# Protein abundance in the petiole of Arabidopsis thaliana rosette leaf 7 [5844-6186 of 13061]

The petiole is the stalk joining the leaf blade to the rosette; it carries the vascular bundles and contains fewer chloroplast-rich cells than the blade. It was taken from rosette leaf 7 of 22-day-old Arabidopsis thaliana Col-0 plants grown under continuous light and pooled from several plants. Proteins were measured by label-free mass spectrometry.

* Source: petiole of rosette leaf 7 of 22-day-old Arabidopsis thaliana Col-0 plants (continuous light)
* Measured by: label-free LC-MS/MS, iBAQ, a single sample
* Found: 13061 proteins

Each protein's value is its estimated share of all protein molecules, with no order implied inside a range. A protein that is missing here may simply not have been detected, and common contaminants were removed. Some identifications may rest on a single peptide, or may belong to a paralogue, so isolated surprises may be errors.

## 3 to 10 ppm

| symbol | protein name |
| --- | --- |
| 5MAT | Malonyl-CoA:anthocyanidin 5-O-glucoside-6''-O-malonyltransferase |
| 5MMP | Metalloendoproteinase 5-MMP |
| AAAS | Aladin |
| AAE20 | Benzoate--CoA ligase, peroxisomal |
| ABCC2 | ABC transporter C family member 2 |
| ACS10 | Probable aminotransferase ACS10 |
| ADF5 | Actin-depolymerizing factor 5 |
| ADT1 | Arogenate dehydratase/prephenate dehydratase 1, chloroplastic |
| AGD3 | ADP-ribosylation factor GTPase-activating protein AGD3 |
| AGO2 | Protein argonaute 2 |
| AHL10 | AT-hook motif nuclear-localized protein 10 |
| AHP5 | Histidine-containing phosphotransfer protein 5 |
| AL6 | PHD finger protein ALFIN-LIKE 6 |
| AMT1-1 | Ammonium transporter 1 member 1 |
| AMT2 | Ammonium transporter 2 |
| AMY1 | Alpha-amylase 1 |
| APY7 | Probable apyrase 7 |
| ARC3 | Protein ACCUMULATION AND REPLICATION OF CHLOROPLASTS 3, chloroplastic |
| ASG2 | Protein ALTERED SEED GERMINATION 2 |
| ASK10 | Shaggy-related protein kinase kappa |
| At1g04900 | Protein arginine methyltransferase NDUFAF7 |
| At1g06620 | 1-aminocyclopropane-1-carboxylate oxidase homolog 1 |
| AT1G07135 |  |
| At1g07650 | Probable LRR receptor-like serine/threonine-protein kinase At1g07650 |
| At1g08220 | AT1G08220-like protein |
| At1g08940 | Phosphoglycerate mutase-like protein AT74H |
| At1g11303 | G-type lectin S-receptor-like serine/threonine-protein kinase At1g11303 |
| At1g18700 | DNAJ heat shock N-terminal domain-containing protein |
| At1g22060 | Sporulation-specific protein |
| At1g22960 | Pentatricopeptide repeat-containing protein At1g22960, mitochondrial |
| At1g23220 | Dynein light chain |
| At1g23750 | F5O8.30 protein |
| At1g27900 | Probable pre-mRNA-splicing factor ATP-dependent RNA helicase DEAH4 |
| At1g28540 | (thale cress) hypothetical protein |
| At1g31410 | Uncharacterized protein At1g31410 |
| At1g35190 | Fe2OG dioxygenase domain-containing protein |
| At1g35220 | FAM91 carboxy-terminus protein |
| At1g35340 | ATP-dependent protease La (LON) domain protein |
| At1g45150 | Alpha-1,6-mannosyl-glycoprotein 2-beta-N-acetylglucosaminyltransferase |
| At1g49975 | AT1G49975 protein |
| At1g53710 | Calcineurin-like metallo-phosphoesterase superfamily protein |
| At1g56660 | Uncharacterized protein |
| At1g60620 | DNA-directed RNA polymerases I and III subunit RPAC1 |
| At1g60730 | Probable aldo-keto reductase 5 |
| At1g61740 | Sulfite exporter TauE/SafE family protein 2 |
| At1g63110 | AT1G63110 protein |
| At1g65295 | Ubiquitin carboxyl-terminal hydrolase |
| At1g65560 | Zinc-binding dehydrogenase family protein |
| At1g72410 | COP1-interacting protein-like protein |
| At1g73090 | Uncharacterized protein At1g73090 |
| At1g73170 | P-loop containing nucleoside triphosphate hydrolases superfamily protein |
| At1g73390 | At1g73390 |
| At1g73885 | AT-rich interactive domain protein |
| At1g74320 | Probable choline kinase 2 |
| At1g74530 | At1g74530 |
| At1g75140 | Uncharacterized membrane protein At1g75140 |
| At1g77480 | Aspartic proteinase Asp1 |
| At2g16630 | Uncharacterized protein At2g16630 |
| At2g18940 | Pentatricopeptide repeat-containing protein At2g18940, chloroplastic |
| At2g19340 | Uncharacterized protein At2g19340 |
| At2g20950 | Phospholipase-like protein (PEARLI 4) family protein |
| At2g21190 | ER lumen protein retaining receptor family protein |
| At2g22120 | RING-CH-type domain-containing protein |
| At2g23370 | Cyclin delta-3 |
| At2g25910 | 3'-5' exonuclease domain-containing protein / K homology domain-containing protein / KH domain-containing protein |
| At2g26380 | Leucine-rich repeat (LRR) family protein |
| At2g27260 | (thale cress) hypothetical protein |
| At2g31350 | Hydroxyacylglutathione hydrolase 2, mitochondrial |
| At2g31800 | Protein kinase domain-containing protein |
| At2g32840 | Proline-rich family protein |
| At2g33180 | (thale cress) hypothetical protein |
| At2g33585 | Subtilisin-like protease |
| At2g36290 | Alpha/beta-Hydrolases superfamily protein |
| At2g38680 | 5'-nucleotidase |
| At2g39190 | ABC1 atypical kinase-like domain-containing protein |
| At2g44260 | DUF946 family protein (DUF946) |
| At3g02420 | AT3g02420/F16B3_5 |
| At3g04890 | AT3G04890 protein |
| At3g06150 | (thale cress) hypothetical protein |
| At3g06570 | F-box/kelch-repeat protein At3g06570 |
| AT3G06670 |  |
| At3g08680 | Probable inactive receptor kinase At3g08680 |
| At3g08960 | ARM repeat superfamily protein |
| At3g09890 | (thale cress) hypothetical protein |
| At3g10080 | Germin-like protein subfamily 3 member 2 |
| At3g12030 | Calcium load-activated calcium channel |
| At3g13224 | Uncharacterized protein At3g13224 |
| At3g15940 | Glycosyl transferase family 1 domain-containing protein |
| At3g19740 | P-loop containing nucleoside triphosphate hydrolases superfamily protein |
| At3g20230 | Ribosomal L18p/L5e family protein |
| At3g20670 | Probable histone H2A.2 |
| At3g28270 | UPF0496 protein At3g28270 |
| AT3G42850 |  |
| At3g44150 | Expp1 protein |
| At3g45620 | Transducin/WD40 repeat-like superfamily protein |
| At3g47010 | Glycosyl hydrolase family protein |
| At3g50370 | Uncharacterized protein |
| At3g51580 | (thale cress) hypothetical protein |
| At3g52155 | Uncharacterized protein At3g52155, chloroplastic |
| At3g53650 | Histone H2B.8 |
| At3g56120 | tRNA (guanine(37)-N(1))-methyltransferase 1 |
| At3g57340 | J domain-containing protein |
| At3g58030 | E3 ubiquitin-protein ligase RMA |
| At4g00750 | Probable methyltransferase PMT15 |
| At4g01870 | TolB protein-like protein |
| AT4G02720 |  |
| At4g07950 | DNA-directed RNA polymerase subunit |
| At4g11270 | Uncharacterized protein At4g11270 |
| At4g11860 | Uncharacterized protein AT4g11860 |
| At4g12980 | Cytochrome b561 and DOMON domain-containing protein At4g12980 |
| At4g18230 | UDP-N-acetylglucosamine transferase subunit ALG14 |
| At4g20330 | Transcription initiation factor IIE subunit beta |
| At4g22530 | S-adenosyl-L-methionine-dependent methyltransferases superfamily protein |
| AT4G24370 |  |
| At4g24880 | Snurportin-1 |
| At4g25730 | Putative rRNA methyltransferase |
| At4g33540 | Metallo-beta-lactamase family protein |
| At4g35905 | Protein preY, mitochondrial |
| At4g36500 | (thale cress) hypothetical protein |
| At4g37660 | AT4g37660/F19F18_150 |
| At4g39420 | Spatacsin carboxy-terminus protein |
| At5g05360 | At5g05360 |
| At5g06480 | At5g06480 |
| At5g09880 | Splicing factor-like protein |
| At5g10620 | Putative RNA methyltransferase At5g10620 |
| At5g10950 | Tudor/PWWP/MBT superfamily protein |
| At5g13720 | Uncharacterized protein At5g13720 |
| At5g17010 | D-xylose-proton symporter-like 2 |
| At5g17060 | ADP-ribosylation factor |
| At5g19151 | Uncharacterized protein |
| At5g19950 | Tudor domain protein (DUF1767) |
| At5g22140 | FAD/NAD(P)-binding oxidoreductase family protein |
| At5g25270 | Ubiquitin-like superfamily protein |
| At5g32450 | RRM domain-containing protein |
| At5g38060 | Carboxypeptidase |
| AT5G43020 |  |
| AT5G43310 |  |
| AT5G43400 |  |
| At5g43745 | Putative ion channel POLLUX-like 2 |
| At5g43910 | PfkB-like carbohydrate kinase family protein |
| At5g45670 | GDSL esterase/lipase At5g45670 |
| At5g50150 | AT5G50150 protein |
| At5g50380 | Exocyst subunit Exo70 family protein |
| At5g50840 | Alpha-taxilin-like protein |
| At5g53330 | (thale cress) hypothetical protein |
| AT5G55210 |  |
| At5g57100 | Nucleotide-sugar uncharacterized transporter 1 |
| AT5G57960 |  |
| At5g63440 | UPF0235 protein At5g63440 |
| AT5G64420 |  |
| At5g64480 | At5g64480 |
| At5g65490 | Protein ecdysoneless homolog |
| At5g65650 | Uncharacterized protein |
| At5g65860 | Protein arginine N-methyltransferase 2 |
| At5g66590 | (thale cress) hypothetical protein |
| At5g66810 | CTLH domain-containing protein |
| At5g67220 | tRNA-dihydrouridine(16/17) synthase [NAD(P)(+)] |
| ATG16 | Autophagy-related protein 16 |
| ATG5 | Autophagy protein 5 |
| ATG7 | Ubiquitin-like modifier-activating enzyme atg7 |
| AUXI1 | Auxilin-related protein 1 |
| B1L | Protein BYPASS1-LIKE |
| BBR | E3 ubiquitin ligase BIG BROTHER-related |
| BG3 | Probable glucan endo-1,3-beta-glucosidase BG3 |
| BGAL15 | Beta-galactosidase 15 |
| BIM2 | Transcription factor BIM2 |
| BIR2 | Inactive LRR receptor-like serine/threonine-protein kinase BIR2 |
| BOP1 | Ribosome biogenesis protein BOP1 homolog |
| BOR5 | Putative boron transporter 5 |
| BRCC36A |  |
| BSK8 | Serine/threonine-protein kinase BSK8 |
| BZR2 | Protein BRASSINAZOLE-RESISTANT 2 |
| CALS2 | Callose synthase 2 |
| CBSCBSPB1 | CBS domain-containing protein CBSCBSPB1 |
| CBSDUFCH1 | Putative DUF21 domain-containing protein At3g13070, chloroplastic |
| CCB2 | Protein COFACTOR ASSEMBLY OF COMPLEX C SUBUNIT B CCB2, chloroplastic |
| CHX1 | Cation/H(+) antiporter 1 |
| CID12 | Polyadenylate-binding protein-interacting protein 12 |
| CIPK12 | CBL-interacting serine/threonine-protein kinase 12 |
| CIPK8 | CBL-interacting serine/threonine-protein kinase 8 |
| CKL12 | Casein kinase 1-like protein 12 |
| CNX3 | Cyclic pyranopterin monophosphate synthase, mitochondrial |
| COAE | Dephospho-CoA kinase |
| CRK19 | Cysteine-rich receptor-like protein kinase 19 |
| CRL | Chromophore lyase CRL, chloroplastic |
| CSLB4 | Cellulose synthase-like protein B4 |
| CTF2A |  |
| CYP57 | Peptidyl-prolyl cis-trans isomerase CYP57 |
| CYP59 | Peptidyl-prolyl cis-trans isomerase CYP59 |
| CYP65 | Peptidyl-prolyl cis-trans isomerase CYP65 |
| CYP94D2 |  |
| DCAF1 | DDB1- and CUL4-associated factor homolog 1 |
| DEK1 | DEK domain-containing chromatin-associated protein 1 |
| DER1 | Derlin-1 |
| DIR19 | Dirigent protein 19 |
| DOT2 | SART-1 family protein DOT2 |
| EBP2 | Probable rRNA-processing protein EBP2 homolog |
| EIF3B-2 |  |
| EIN2 | Ethylene-insensitive protein 2 |
| ENP1 | Bystin |
| ETG1 | Mini-chromosome maintenance complex-binding protein |
| FBP1 | Folate-binding protein 1 |
| FGT1 | Protein FORGETTER 1 |
| FIGL1 | ATPase family AAA domain-containing protein FIGL1 |
| FKGP | Bifunctional fucokinase/GDP-fucose pyrophosphorylase |
| FPP6 | Filament-like plant protein 6 |
| FTA | Protein farnesyltransferase/geranylgeranyltransferase type-1 subunit alpha |
| FTSHI3 | Probable inactive ATP-dependent zinc metalloprotease FTSHI 3, chloroplastic |
| FY | Flowering time control protein FY |
| GCP2 | Gamma-tubulin complex component 2 |
| GET1 | Protein GET1 |
| GT7 | Putative glycosyltransferase 7 |
| GULLO3 | L-gulonolactone oxidase 3 |
| HISN5B | Imidazoleglycerol-phosphate dehydratase 2, chloroplastic |
| HOS1 | E3 ubiquitin-protein ligase HOS1 |
| HPGT2 | Hydroxyproline O-galactosyltransferase HPGT2 |
| HPTG1 | Hydroxyproline O-galactosyltransferase HPGT1 |
| IAMT1 | Indole-3-acetate O-methyltransferase 1 |
| IDD6 | Protein indeterminate-domain 6, chloroplastic |
| IP5P15 | Type II inositol polyphosphate 5-phosphatase 15 |
| IP5P3 | Type IV inositol polyphosphate 5-phosphatase 3 |
| IRX10 | Probable beta-1,4-xylosyltransferase IRX10 |
| KELP | RNA polymerase II transcriptional coactivator KELP |
| KIN14M | Kinesin-like protein KIN-14M |
| LAC11 | Laccase-11 |
| LAX1 | Auxin transporter-like protein 1 |
| LECRK44 | L-type lectin-domain containing receptor kinase IV.4 |
| LFR | Armadillo repeat-containing protein LFR |
| LTP7 | Non-specific lipid-transfer protein 7 |
| MEBL | Membrane protein of ER body-like protein |
| MED9 | Mediator of RNA polymerase II transcription subunit 9 |
| MGP4 | UDP-D-xylose:L-fucose alpha-1,3-D-xylosyltransferase MGP4 |
| MKK4 | Mitogen-activated protein kinase kinase 4 |
| MLO1 | MLO-like protein 1 |
| MLO2 | MLO-like protein 2 |
| MON1 | Vacuolar fusion protein MON1 homolog |
| MOS4 | Pre-mRNA-splicing factor SPF27 homolog |
| MSI5 | WD-40 repeat-containing protein MSI5 |
| MUB4 | Membrane-anchored ubiquitin-fold protein 4 |
| MUR3 | Xyloglucan galactosyltransferase MUR3 |
| NADK3 | NADH kinase |
| NAR1 | Protein NAR1 |
| NEK7 | Serine/threonine-protein kinase Nek7 |
| NF-YC11 |  |
| NIP6-1 | Aquaporin NIP6-1 |
| NPSN11 | Novel plant SNARE 11 |
| NUP1 | Nuclear pore complex protein NUP1 |
| NUP50B | Nuclear pore complex protein NUP50B |
| OFUT35 | O-fucosyltransferase 35 |
| PAE6 | Pectin acetylesterase 6 |
| PAM71 | Protein PAM71, chloroplastic |
| PANK1 | Pantothenate kinase 1 |
| PAO3 | Polyamine oxidase 3 |
| PAPS1 | Nuclear poly(A) polymerase 1 |
| PAT08 | Protein S-acyltransferase 8 |
| PATL5 | Patellin-5 |
| PBL1 | Probable serine/threonine-protein kinase PBL1 |
| PBL17 | Probable serine/threonine-protein kinase PBL17 |
| PCR5 | Protein PLANT CADMIUM RESISTANCE 5 |
| PDL2 | Pterin-4-alpha-carbinolamine dehydratase 2, mitochondrial |
| PDP3 | PWWP domain-containing protein 3 |
| PER66 | Peroxidase 66 |
| PGL2 | Probable 6-phosphogluconolactonase 2 |
| PGPS1 | CDP-diacylglycerol--glycerol-3-phosphate 3-phosphatidyltransferase 1, chloroplastic/mitochondrial |
| PGR3 | Pentatricopeptide repeat-containing protein At4g31850, chloroplastic |
| PIRL6 | Plant intracellular Ras-group-related LRR protein 6 |
| PLC4 | Phosphoinositide phospholipase C 4 |
| PLP2 | Patatin-like protein 2 |
| PME28 | Putative pectinesterase/pectinesterase inhibitor 28 |
| PME41 | Probable pectinesterase/pectinesterase inhibitor 41 |
| PME64 | Probable pectinesterase/pectinesterase inhibitor 64 |
| PNSB3 | Photosynthetic NDH subunit of subcomplex B 3, chloroplastic |
| PPR4 | Pentatricopeptide repeat-containing protein At5g04810, chloroplastic |
| PRA1B6 | PRA1 family protein B6 |
| PRA1E | PRA1 family protein E |
| PRP40A | Pre-mRNA-processing protein 40A |
| PTB | Polypyrimidine tract-binding protein homolog 1 |
| PUB42 | Putative U-box domain-containing protein 42 |
| PUMP2 | Mitochondrial uncoupling protein 2 |
| PUX7 | Plant UBX domain-containing protein 7 |
| PXC1 | Leucine-rich repeat receptor-like protein kinase PXC1 |
| QSOX1 | Sulfhydryl oxidase 1 |
| RABA2D | Ras-related protein RABA2d |
| RAP | RAP domain-containing protein, chloroplastic |
| RAP74 | Transcription initiation factor IIF subunit alpha |
| RBG4 | Glycine-rich RNA-binding protein 4, mitochondrial |
| RBL2 | RHOMBOID-like protein 2 |
| RFS2 | Probable galactinol--sucrose galactosyltransferase 2 |
| RH51 | DEAD-box ATP-dependent RNA helicase 51 |
| RLF | Cytochrome b5 domain-containing protein RLF |
| RLP54 | Receptor-like protein 54 |
| RNC1 | Ribonuclease III domain-containing protein RNC1, chloroplastic |
| RPA2B | Replication protein A 32 kDa subunit B |
| RPL2-N | Large ribosomal subunit protein uL2mz, N-terminal part |
| RPN8B | 26S proteasome non-ATPase regulatory subunit 7 homolog B |
| RPP5 | Disease resistance protein RPP5 |
| RRC1 | Protein RRC1 |
| RRP44A | Exosome complex exonuclease RRP44 homolog A |
| RRP5 | rRNA biogenesis protein RRP5 |
| RTM1 | Protein RESTRICTED TEV MOVEMENT 1 |
| RTM2 | Protein RESTRICTED TEV MOVEMENT 2 |
| RUS6 | Protein root UVB sensitive 6 |
| SAC9 | Probable phosphoinositide phosphatase SAC9 |
| SAG101 | Senescence-associated carboxylesterase 101 |
| SAP2 | Zinc finger A20 and AN1 domain-containing stress-associated protein 2 |
| SBT2.2 | Subtilisin-like protease SBT2.2 |
| SBT5.6 | Subtilisin-like protease SBT5.6 |
| SCPL45 | Serine carboxypeptidase-like 45 |
| SFH3 | Phosphatidylinositol/phosphatidylcholine transfer protein SFH3 |
| sks10 |  |
| SLP2 | Shewanella-like protein phosphatase 2 |
| SOBER1 | Carboxylesterase SOBER1 |
| SQE6 | Squalene epoxidase 6 |
| SR | Serine racemase |
| SR30 | Serine/arginine-rich splicing factor SR30 |
| STR8 | Rhodanese-like domain-containing protein 8, chloroplastic |
| STY13 | Serine/threonine-protein kinase STY13 |
| SUN2 | SUN domain-containing protein 2 |
| SURF1 | Surfeit locus protein 1 |
| SUVH9 | Histone-lysine N-methyltransferase family member SUVH9 |
| SYD | Chromatin structure-remodeling complex protein SYD |
| SYP122 | Syntaxin-122 |
| SYP52 | Syntaxin-52 |
| SZE1 | Serine/threonine-protein kinase SZE1 |
| TBR | Protein trichome birefringence |
| THY-2 | Bifunctional dihydrofolate reductase-thymidylate synthase 2 |
| TIM22-3 | Mitochondrial import inner membrane translocase subunit TIM22-3 |
| TIM8 | Mitochondrial import inner membrane translocase subunit TIM8 |
| TON1B | Protein TONNEAU 1b |
| TOPP4 | Serine/threonine-protein phosphatase PP1 isozyme 4 |
| TPR1 | Topless-related protein 1 |
| TUBA6 | Tubulin alpha-6 chain |
| UBC16 | Probable ubiquitin-conjugating enzyme E2 16 |
| UBP10 | Ubiquitin carboxyl-terminal hydrolase 10 |
| UGT84A2 | UDP-glycosyltransferase 84A2 |
| UGT89B1 | Flavonol 3-O-glucosyltransferase UGT89B1 |
| UTR3 | UDP-galactose/UDP-glucose transporter 3 |
| VAR3 | Zinc finger protein VAR3, chloroplastic |
| VHA-G3 | V-type proton ATPase subunit G3 |
| VP22-1 | Vacuolar protein sorting-associated protein 22 homolog 1 |
| VPS24-1 | Vacuolar protein sorting-associated protein 24 homolog 1 |
| WAT1 | Protein WALLS ARE THIN 1 |
| YAK1 | Dual specificity protein kinase YAK1 homolog |